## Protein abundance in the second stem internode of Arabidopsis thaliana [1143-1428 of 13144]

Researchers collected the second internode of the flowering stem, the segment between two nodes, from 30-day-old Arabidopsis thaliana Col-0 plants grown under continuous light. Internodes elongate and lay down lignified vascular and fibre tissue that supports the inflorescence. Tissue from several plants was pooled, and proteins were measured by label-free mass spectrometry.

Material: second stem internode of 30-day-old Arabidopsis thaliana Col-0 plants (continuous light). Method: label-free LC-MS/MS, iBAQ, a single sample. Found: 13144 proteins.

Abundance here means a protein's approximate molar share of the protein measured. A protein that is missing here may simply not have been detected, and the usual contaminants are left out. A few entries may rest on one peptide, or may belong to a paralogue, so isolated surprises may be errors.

| Rank | Symbol | Protein name | Amount (%) |
| --- | --- | --- | --- |
| 1143 | RPL7C | Large ribosomal subunit protein uL30x | 0.016 |
| 1144 | rps8 | Small ribosomal subunit protein uS8c | 0.016 |
| 1145 | DIM | Delta(24)-sterol reductase | 0.016 |
| 1146 | TSN1 | Ribonuclease TUDOR 1 | 0.016 |
| 1147 | HSP70-7 | Heat shock 70 kDa protein 7, chloroplastic | 0.016 |
| 1148 | RPN10 | 26S proteasome non-ATPase regulatory subunit 4 homolog | 0.016 |
| 1149 | RBG2 | Glycine-rich RNA-binding protein 2, mitochondrial | 0.016 |
| 1150 | GEP | Probable glutamyl endopeptidase, chloroplastic | 0.016 |
| 1151 | SUS1 | Sucrose synthase 1 | 0.016 |
| 1152 | GDPDL1 | Glycerophosphodiester phosphodiesterase GDPDL1 | 0.016 |
| 1153 | BCAT3 | Branched-chain-amino-acid aminotransferase 3, chloroplastic | 0.016 |
| 1154 | CYS4 | Cysteine proteinase inhibitor 4 | 0.016 |
| 1155 | At4g21580 | Enoyl reductase (ER) domain-containing protein | 0.016 |
| 1156 | At1g13570 | F-box/FBD/LRR-repeat protein At1g13570 | 0.016 |
| 1157 | At1g11360 | UspA domain-containing protein | 0.016 |
| 1158 | rps18 | Small ribosomal subunit protein bS18c | 0.016 |
| 1159 | CLH1 | Chlorophyllase-1 | 0.016 |
| 1160 | HISN1B | ATP phosphoribosyltransferase 2, chloroplastic | 0.016 |
| 1161 | RPT2A | 26S proteasome regulatory subunit 4 homolog A | 0.016 |
| 1162 | LTA3 | Dihydrolipoyllysine-residue acetyltransferase component 1 of pyruvate dehydrogenase complex, mitochondrial | 0.016 |
| 1163 | NEET | CDGSH iron-sulfur domain-containing protein NEET | 0.016 |
| 1164 | DRP1C | Phragmoplastin DRP1C | 0.016 |
| 1165 | NAD9 | NADH dehydrogenase [ubiquinone] iron-sulfur protein 3 | 0.016 |
| 1166 | At4g30220 | Probable small nuclear ribonucleoprotein F | 0.016 |
| 1167 | PME16 | Probable pectinesterase/pectinesterase inhibitor 16 | 0.015 |
| 1168 | PHS1 | Alpha-glucan phosphorylase 1 | 0.015 |
| 1169 | At1g02335 | Germin-like protein subfamily 2 member 2 | 0.015 |
| 1170 | CER2 | Protein ECERIFERUM 2 | 0.015 |
| 1171 | At2g40660 | Nucleic acid-binding, OB-fold-like protein | 0.015 |
| 1172 | clpP1 | Chloroplastic ATP-dependent Clp protease proteolytic subunit 1 | 0.015 |
| 1173 | PDH-E1 ALPHA | Pyruvate dehydrogenase E1 component subunit alpha-3, chloroplastic | 0.015 |
| 1174 | SSU1 | 3-isopropylmalate dehydratase small subunit 1 | 0.015 |
| 1175 | emb2734 |  | 0.015 |
| 1176 | PPC3-1.2 | Probable protein phosphatase 2C 20 | 0.015 |
| 1177 | DIT1 | Dicarboxylate transporter 1, chloroplastic | 0.015 |
| 1178 | FFC | Signal recognition particle subunit SRP54, chloroplastic | 0.015 |
| 1179 | UCH3 | Ubiquitin carboxyl-terminal hydrolase 3 | 0.015 |
| 1180 | At2g44050 | 6,7-dimethyl-8-ribityllumazine synthase, chloroplastic | 0.015 |
| 1181 | PYR4 | Dihydroorotase, mitochondrial | 0.015 |
| 1182 | At3g06035 | Uncharacterized GPI-anchored protein At3g06035 | 0.015 |
| 1183 | CLB | Calcium-dependent lipid-binding protein | 0.015 |
| 1184 | At3g26720 | Alpha-mannosidase At3g26720 | 0.015 |
| 1185 | At3g08740 | Elongation factor P (EF-P) family protein | 0.015 |
| 1186 | At2g35810 | Ureidoglycolate hydrolase | 0.015 |
| 1187 | At1g60420 | Probable nucleoredoxin 1 | 0.015 |
| 1188 | At5g47890 | NADH dehydrogenase [ubiquinone] 1 alpha subcomplex subunit 2 | 0.015 |
| 1189 | MVD1 | Diphosphomevalonate decarboxylase MVD1, peroxisomal | 0.015 |
| 1190 | PAP2 | Probable plastid-lipid-associated protein 2, chloroplastic | 0.015 |
| 1191 | COX5B-1 | Cytochrome c oxidase subunit 5b-1, mitochondrial | 0.015 |
| 1192 | At1g29880 | Glycine--tRNA ligase, mitochondrial 1 | 0.015 |
| 1193 | PME61 | Probable pectinesterase/pectinesterase inhibitor 61 | 0.015 |
| 1194 | TIC55 | Protein TIC 55, chloroplastic | 0.015 |
| 1195 | RHM1 | Trifunctional UDP-glucose 4,6-dehydratase/UDP-4-keto-6-deoxy-D-glucose 3,5-epimerase/UDP-4-keto-L-rhamnose-reductase RHM1 | 0.015 |
| 1196 | TIG | Trigger factor-like protein TIG, Chloroplastic | 0.015 |
| 1197 | FTSH5 | ATP-dependent zinc metalloprotease FTSH 5, chloroplastic | 0.015 |
| 1198 | GRF3 | 14-3-3-like protein GF14 psi | 0.015 |
| 1199 | RPS12C | Small ribosomal subunit protein eS12y | 0.015 |
| 1200 | WPP2 | WPP domain-containing protein 2 | 0.015 |
| 1201 | GLCNAC1PUT1 | UDP-N-acetylglucosamine diphosphorylase 1 | 0.015 |
| 1202 | At4g13360 | 3-hydroxyisobutyryl-CoA hydrolase-like protein 3, mitochondrial | 0.015 |
| 1203 | At1g42960 | Inner membrane localized protein | 0.015 |
| 1204 | FKBP16-4 | Peptidyl-prolyl cis-trans isomerase FKBP16-4, chloroplastic | 0.015 |
| 1205 | AT1G64370 |  | 0.015 |
| 1206 | At1g52510 | (thale cress) hypothetical protein | 0.015 |
| 1207 | DEGP2 | Protease Do-like 2, chloroplastic | 0.015 |
| 1208 | GPX2 | Probable glutathione peroxidase 2 | 0.015 |
| 1209 | TOC75-3 | Protein TOC75-3, chloroplastic | 0.015 |
| 1210 | RAD23D | Ubiquitin receptor RAD23d | 0.015 |
| 1211 | RPL18B | Large ribosomal subunit protein eL18y | 0.015 |
| 1212 | At1g26550 | Peptidyl-prolyl cis-trans isomerase | 0.015 |
| 1213 | PFP-ALPHA1 | Pyrophosphate--fructose 6-phosphate 1-phosphotransferase subunit alpha 1 | 0.015 |
| 1214 | At1g18070 | T10F20.8 protein | 0.015 |
| 1215 | LAP2 | Leucine aminopeptidase 2, chloroplastic | 0.015 |
| 1216 | XYN3 | Endo-1,4-beta-xylanase 3 | 0.015 |
| 1217 | PAB8 | Polyadenylate-binding protein 8 | 0.015 |
| 1218 | RPL24B | Large ribosomal subunit protein eL24y | 0.015 |
| 1219 | GASA14 | Gibberellin-regulated protein 14 | 0.015 |
| 1220 | At4g32940 | Vacuolar-processing enzyme gamma-isozyme | 0.015 |
| 1221 | At5g53140 | Probable protein phosphatase 2C 76 | 0.015 |
| 1222 | TGG3 | Putative myrosinase 3 | 0.015 |
| 1223 | SCPL49 | Serine carboxypeptidase-like 49 | 0.015 |
| 1224 | PAB4 | Polyadenylate-binding protein 4 | 0.015 |
| 1225 | CATHB3 | Cathepsin B-like protease 3 | 0.015 |
| 1226 | AT4G17100 |  | 0.014 |
| 1227 | ATSEH |  | 0.014 |
| 1228 | GSA1 | Glutamate-1-semialdehyde 2,1-aminomutase 1, chloroplastic | 0.014 |
| 1229 | CIB22 | NADH dehydrogenase [ubiquinone] 1 beta subcomplex subunit 9 | 0.014 |
| 1230 | At3g22845 | Transmembrane emp24 domain-containing protein p24beta3 | 0.014 |
| 1231 | GASA7 | Gibberellin-regulated protein 7 | 0.014 |
| 1232 | At5g10920 | Argininosuccinate lyase, chloroplastic | 0.014 |
| 1233 | At2g33845 | Expressed protein | 0.014 |
| 1234 | At1g33590 | Leucine-rich repeat (LRR) family protein | 0.014 |
| 1235 | RPS6 | Small ribosomal subunit protein bS6c | 0.014 |
| 1236 | At2g42690 | Phospholipase A1-IIdelta | 0.014 |
| 1237 | At3g56130 | Lipoyl-binding domain-containing protein | 0.014 |
| 1238 | RBG5 | Glycine-rich RNA-binding protein 5, mitochondrial | 0.014 |
| 1239 | SDH5 | Succinate dehydrogenase subunit 5, mitochondrial | 0.014 |
| 1240 | VLN4 | Villin-4 | 0.014 |
| 1241 | AT5G54760 |  | 0.014 |
| 1242 | At3g51000 | soluble epoxide hydrolase | 0.014 |
| 1243 | At1g19130 | RmlC-like jelly roll fold protein | 0.014 |
| 1244 | FKBP15-2 | Peptidyl-prolyl cis-trans isomerase FKBP15-2 | 0.014 |
| 1245 | OASC | Cysteine synthase, mitochondrial | 0.014 |
| 1246 | ABCG36 | ABC transporter G family member 36 | 0.014 |
| 1247 | SYP132 | Syntaxin-132 | 0.014 |
| 1248 | STR2 | Thiosulfate/3-mercaptopyruvate sulfurtransferase 2 | 0.014 |
| 1249 | CHLI1 | Magnesium-chelatase subunit ChlI-1, chloroplastic | 0.014 |
| 1250 | TMN3 | Transmembrane 9 superfamily member 3 | 0.014 |
| 1251 | DGAT3 | Diacylglycerol O-acyltransferase 3 | 0.014 |
| 1252 | FER3 | Ferritin-3, chloroplastic | 0.014 |
| 1253 | At1g77710 | Ubiquitin-fold modifier 1 | 0.014 |
| 1254 | MSR4 | Peptide methionine sulfoxide reductase A4, chloroplastic | 0.014 |
| 1255 | RPN8A | 26S proteasome non-ATPase regulatory subunit 7 homolog A | 0.014 |
| 1256 | PNSL4 | Photosynthetic NDH subunit of lumenal location 4, chloroplastic | 0.014 |
| 1257 | At2g24420 | AT2G24420 protein | 0.014 |
| 1258 | PYD3 | Beta-ureidopropionase | 0.014 |
| 1259 | XK2 | Xylulose kinase 2 | 0.014 |
| 1260 | TSA1 | Tryptophan synthase alpha chain, chloroplastic | 0.014 |
| 1261 | RABD2B | Ras-related protein RABD2b | 0.014 |
| 1262 | At3g61260 | Uncharacterized protein At3g61260 | 0.014 |
| 1263 | At4g25315 | Uncharacterized protein | 0.014 |
| 1264 | AT5G08540 |  | 0.014 |
| 1265 | ILL4 | IAA-amino acid hydrolase ILR1-like 4 | 0.014 |
| 1266 | SEC23F | Protein transport protein SEC23 F | 0.014 |
| 1267 | MMT1 | Methionine S-methyltransferase | 0.014 |
| 1268 | At5g14285 | TLC domain-containing protein At5g14285 | 0.014 |
| 1269 | SEC31B | Protein transport protein SEC31 homolog B | 0.014 |
| 1270 | DXR | 1-deoxy-D-xylulose 5-phosphate reductoisomerase, chloroplastic | 0.014 |
| 1271 | ASP3 | Aspartate aminotransferase 3, chloroplastic | 0.014 |
| 1272 | UBP13 | Ubiquitin C-terminal hydrolase 13 | 0.014 |
| 1273 | GLT1 | Glutamate synthase 1 [NADH], chloroplastic | 0.014 |
| 1274 | GAMMACA1 | Gamma carbonic anhydrase 1, mitochondrial | 0.014 |
| 1275 | RPS13 | Small ribosomal subunit protein uS13c | 0.014 |
| 1276 | RRF | Ribosome-recycling factor, chloroplastic | 0.014 |
| 1277 | FTSZ1 | Cell division protein FtsZ homolog 1, chloroplastic | 0.014 |
| 1278 | HCF244 | Protein HIGH CHLOROPHYLL FLUORESCENCE PHENOTYPE 244, chloroplastic | 0.014 |
| 1279 | RGP4 | Probable UDP-arabinopyranose mutase 4 | 0.014 |
| 1280 | OTC | Ornithine transcarbamylase, chloroplastic | 0.014 |
| 1281 | At5g56260 | Putative 4-hydroxy-4-methyl-2-oxoglutarate aldolase 3 | 0.014 |
| 1282 | TIF3C1 | Eukaryotic translation initiation factor 3 subunit C | 0.014 |
| 1283 | RD21B | Probable cysteine protease RD21B | 0.014 |
| 1284 | At5g42765 | Uncharacterized protein | 0.014 |
| 1285 | RPP2B | Large ribosomal subunit protein P2y | 0.014 |
| 1286 | ISS1 | Aromatic aminotransferase ISS1 | 0.014 |
| 1287 | CTL1 | Chitinase-like protein 1 | 0.014 |
| 1288 | TIF3A1 | Eukaryotic translation initiation factor 3 subunit A | 0.014 |
| 1289 | At5g11420 | BIIDXI-like protein At5g11420 | 0.014 |
| 1290 | At1g68590 | Small ribosomal subunit protein cS23z | 0.014 |
| 1291 | GXM3 | Glucuronoxylan 4-O-methyltransferase 3 | 0.014 |
| 1292 | RPL13AB | Large ribosomal subunit protein uL13y | 0.014 |
| 1293 | At2g33210 | Chaperonin CPN60-like 1, mitochondrial | 0.014 |
| 1294 | At5g26710 | Glutamate--tRNA ligase, cytoplasmic | 0.014 |
| 1295 | OPR1 | 12-oxophytodienoate reductase 1 | 0.014 |
| 1296 | ATTLL1 |  | 0.014 |
| 1297 | At3g07230 | Wound-induced basic protein | 0.014 |
| 1298 | SEC13B | Protein transport protein SEC13 homolog B | 0.014 |
| 1299 | At1g80480 | CobW C-terminal domain-containing protein | 0.014 |
| 1300 | CGR2 | Probable pectin methylesterase CGR2 | 0.014 |
| 1301 | GPX1 | Phospholipid hydroperoxide glutathione peroxidase 1, chloroplastic | 0.013 |
| 1302 | At2g04520 | Eukaryotic translation initiation factor 4C | 0.013 |
| 1303 | FIP1 | GEM-like protein 1 | 0.013 |
| 1304 | DRMH1 | Dormancy-associated protein homolog 1 | 0.013 |
| 1305 | At3g20790 | NAD(P)-binding Rossmann-fold superfamily protein | 0.013 |
| 1306 | GLB1 | Nitrogen regulatory protein P-II homolog | 0.013 |
| 1307 | PER2 |  | 0.013 |
| 1308 | KDSA1 | 2-dehydro-3-deoxyphosphooctonate aldolase 1 | 0.013 |
| 1309 | PAL4 | Phenylalanine ammonia-lyase 4 | 0.013 |
| 1310 | ALATS | Alanine--tRNA ligase | 0.013 |
| 1311 | BASS2 | Sodium/pyruvate cotransporter BASS2, chloroplastic | 0.013 |
| 1312 | PSL5 | Probable glucan 1,3-alpha-glucosidase | 0.013 |
| 1313 | RABA1C | Ras-related protein RABA1c | 0.013 |
| 1314 | At2g27680 | At2g27680/F15K20.22 | 0.013 |
| 1315 | IBI1 | Aspartate--tRNA ligase 2, cytoplasmic | 0.013 |
| 1316 | NAGK | Acetylglutamate kinase, chloroplastic | 0.013 |
| 1317 | At4g09670 | Uncharacterized oxidoreductase At4g09670 | 0.013 |
| 1318 | RPN3A | 26S proteasome non-ATPase regulatory subunit 3 homolog A | 0.013 |
| 1319 | HEXO3 | Beta-hexosaminidase 3 | 0.013 |
| 1320 | RPL35AC | Large ribosomal subunit protein eL33y | 0.013 |
| 1321 | HISN4 | Imidazole glycerol phosphate synthase hisHF, chloroplastic | 0.013 |
| 1322 | ENODL17 | Early nodulin-like protein 17 | 0.013 |
| 1323 | UBC30 | Ubiquitin-conjugating enzyme E2 30 | 0.013 |
| 1324 | GLPK | Glycerol kinase | 0.013 |
| 1325 | CYTB5-C | Cytochrome B5 isoform C | 0.013 |
| 1326 | ANN2 | Annexin D2 | 0.013 |
| 1327 | CML27 | Probable calcium-binding protein CML27 | 0.013 |
| 1328 | rps2 | Small ribosomal subunit protein uS2c | 0.013 |
| 1329 | CUT1 | 3-ketoacyl-CoA synthase 6 | 0.013 |
| 1330 | LRX5 | Leucine-rich repeat extensin-like protein 5 | 0.013 |
| 1331 | DAAT | D-amino-acid transaminase, chloroplastic | 0.013 |
| 1332 | PGIC | Glucose-6-phosphate isomerase, cytosolic | 0.013 |
| 1333 | GSDA | Guanosine deaminase | 0.013 |
| 1334 | HEL | Hevein-like preproprotein | 0.013 |
| 1335 | At3g61870 | Plant/protein | 0.013 |
| 1336 | At1g14450 | NADH dehydrogenase [ubiquinone] 1 beta subcomplex subunit 3-B | 0.013 |
| 1337 | PPT1 | Phosphoenolpyruvate/phosphate translocator 1, chloroplastic | 0.013 |
| 1338 | VSR4 | Vacuolar-sorting receptor 4 | 0.013 |
| 1339 | PRA1B2 | PRA1 family protein B2 | 0.013 |
| 1340 | At1g12570 | At1g12570 | 0.013 |
| 1341 | AAE7 | Acetate/butyrate--CoA ligase AAE7, peroxisomal | 0.013 |
| 1342 | PDIL5-2 | Protein disulfide-isomerase 5-2 | 0.013 |
| 1343 | TIF3K1 | Eukaryotic translation initiation factor 3 subunit K | 0.013 |
| 1344 | CYCLASE3 | Cyclase-like protein 3 | 0.013 |
| 1345 | AMY3 | Alpha-amylase 3, chloroplastic | 0.013 |
| 1346 | At4g17830 | Acetylornithine deacetylase | 0.013 |
| 1347 | SP1L5 | Protein SPIRAL1-like 5 | 0.013 |
| 1348 | PSRP5 | Large ribosomal subunit protein cL37 | 0.013 |
| 1349 | KPNB1 | Importin subunit beta-1 | 0.013 |
| 1350 | AT5G16660 |  | 0.013 |
| 1351 | ALDH5F1 | Succinate-semialdehyde dehydrogenase, mitochondrial | 0.013 |
| 1352 | ACLB-1 | ATP-citrate synthase beta chain protein 1 | 0.013 |
| 1353 | At1g12230 | transaldolase | 0.013 |
| 1354 | AT1G70770 |  | 0.013 |
| 1355 | FKBP17-2 | Peptidyl-prolyl cis-trans isomerase FKBP17-2, chloroplastic | 0.013 |
| 1356 | At3g44330 | Nicalin | 0.013 |
| 1357 | HOP2 | Hsp70-Hsp90 organizing protein 2 | 0.013 |
| 1358 | ACA8 | Calcium-transporting ATPase 8, plasma membrane-type | 0.013 |
| 1359 | PIN1 | Peptidyl-prolyl cis-trans isomerase Pin1 | 0.013 |
| 1360 | MAM1 | Methylthioalkylmalate synthase 1, chloroplastic | 0.013 |
| 1361 | USP | UDP-sugar pyrophosphorylase | 0.013 |
| 1362 | At1g71950 | Inhibitor I9 domain-containing protein | 0.013 |
| 1363 | NIFS1 | Cysteine desulfurase, mitochondrial | 0.013 |
| 1364 | IRX10 | Probable beta-1,4-xylosyltransferase IRX10 | 0.013 |
| 1365 | GLU2 | Ferredoxin-dependent glutamate synthase 2, chloroplastic | 0.013 |
| 1366 | At4g31530 | NAD(P)-binding domain-containing protein | 0.013 |
| 1367 | CYP37 | Peptidyl-prolyl cis-trans isomerase CYP37, chloroplastic | 0.013 |
| 1368 | PGMP | Phosphoglucomutase, chloroplastic | 0.013 |
| 1369 | At5g51830 | Probable fructokinase-7 | 0.013 |
| 1370 | TMN1 | Transmembrane 9 superfamily member 1 | 0.013 |
| 1371 | RD19A | Cysteine protease RD19A | 0.012 |
| 1372 | ATTI6 | Defensin-like protein 197 | 0.012 |
| 1373 | At2g05830 | Methylthioribose-1-phosphate isomerase | 0.012 |
| 1374 | At4g39970 | Haloacid dehalogenase-like hydrolase domain-containing protein At4g39970 | 0.012 |
| 1375 | LACS8 | Long chain acyl-CoA synthetase 8 | 0.012 |
| 1376 | At5g16590 | Probable inactive receptor kinase At5g16590 | 0.012 |
| 1377 | CP33 | RNA-binding protein CP33, chloroplastic | 0.012 |
| 1378 | At3g57890 | TBCC domain-containing protein 1 | 0.012 |
| 1379 | At3g07010 | Probable pectate lyase 8 | 0.012 |
| 1380 | At2g39080 | Uncharacterized protein At2g39080 | 0.012 |
| 1381 | AT5G62350 |  | 0.012 |
| 1382 | SPS1 | Sucrose-phosphate synthase 1 | 0.012 |
| 1383 | MPC4 | Mitochondrial pyruvate carrier 4 | 0.012 |
| 1384 | IQD28 | Protein IQ-DOMAIN 28 | 0.012 |
| 1385 | SDF2 | Stromal cell-derived factor 2-like protein | 0.012 |
| 1386 | TOC34 | Translocase of chloroplast 34, chloroplastic | 0.012 |
| 1387 | At2g34810 | Berberine bridge enzyme-like 16 | 0.012 |
| 1388 | PMD2 | Peroxisomal and mitochondrial division factor 2 | 0.012 |
| 1389 | PDH-E1 BETA | Pyruvate dehydrogenase E1 component subunit beta-2, chloroplastic | 0.012 |
| 1390 | At4g16260 | Probable glucan endo-1,3-beta-glucosidase At4g16260 | 0.012 |
| 1391 | At5g05960 | AT5G05960 protein | 0.012 |
| 1392 | TSB2 | Tryptophan synthase beta chain 2, chloroplastic | 0.012 |
| 1393 | GSTF8 | Glutathione S-transferase F8, chloroplastic | 0.012 |
| 1394 | At3g49470 | Nascent polypeptide-associated complex subunit alpha-like protein 2 | 0.012 |
| 1395 | VAMP713 | Vesicle-associated membrane protein 713 | 0.012 |
| 1396 | UVR8 | Ultraviolet-B receptor UVR8 | 0.012 |
| 1397 | CRT3 | Calreticulin-3 | 0.012 |
| 1398 | RPL13D | Large ribosomal subunit protein eL13x | 0.012 |
| 1399 | KDSB | 3-deoxy-manno-octulosonate cytidylyltransferase, mitochondrial | 0.012 |
| 1400 | At2g34460 | Uncharacterized protein At2g34460, chloroplastic | 0.012 |
| 1401 | SEC24A | Protein transport protein SEC24 A | 0.012 |
| 1402 | At5g63180 | Probable pectate lyase 22 | 0.012 |
| 1403 | SYP22 | Syntaxin-22 | 0.012 |
| 1404 | PVA11 | Vesicle-associated protein 1-1 | 0.012 |
| 1405 | ERDJ3B | DnaJ protein ERDJ3B | 0.012 |
| 1406 | OST3B | Probable dolichyl-diphosphooligosaccharide--protein glycosyltransferase subunit 3B | 0.012 |
| 1407 | At4g10480 | Nascent polypeptide-associated complex subunit alpha-like protein 4 | 0.012 |
| 1408 | RPS3A | Small ribosomal subunit protein uS3z | 0.012 |
| 1409 | TSN2 | Ribonuclease TUDOR 2 | 0.012 |
| 1410 | NFYB2 | Nuclear transcription factor Y subunit B-2 | 0.012 |
| 1411 | SHM3 | Serine hydroxymethyltransferase 3, chloroplastic | 0.012 |
| 1412 | SFR2 | Galactolipid galactosyltransferase SFR2, chloroplastic | 0.012 |
| 1413 | NAP1;1 | Nucleosome assembly protein 1;1 | 0.012 |
| 1414 | PHB6 | Prohibitin-6, mitochondrial | 0.012 |
| 1415 | UGD4 | UDP-glucose 6-dehydrogenase 4 | 0.012 |
| 1416 | YKT61 | VAMP-like protein YKT61 | 0.012 |
| 1417 | PDIL1-2 | Protein disulfide isomerase-like 1-2 | 0.012 |
| 1418 | CHLD | Magnesium-chelatase subunit ChlD, chloroplastic | 0.012 |
| 1419 | AGAL2 | Alpha-galactosidase 2 | 0.012 |
| 1420 | At2g40290 | Eukaryotic translation initiation factor 2 subunit alpha homolog | 0.012 |
| 1421 | ERD15 | Protein EARLY RESPONSIVE TO DEHYDRATION 15 | 0.012 |
| 1422 | SHM2 | Serine hydroxymethyltransferase 2, mitochondrial | 0.012 |
| 1423 | RIC7 |  | 0.012 |
| 1424 | PPOX1 | Protoporphyrinogen oxidase 1, chloroplastic | 0.012 |
| 1425 | DIT2-1 | Dicarboxylate transporter 2.1, chloroplastic | 0.012 |
| 1426 | DJ1D | Protein DJ-1 homolog D | 0.012 |
| 1427 | At4g08520 | Coatomer subunit zeta-3 | 0.012 |
| 1428 | AT1G20225 |  | 0.012 |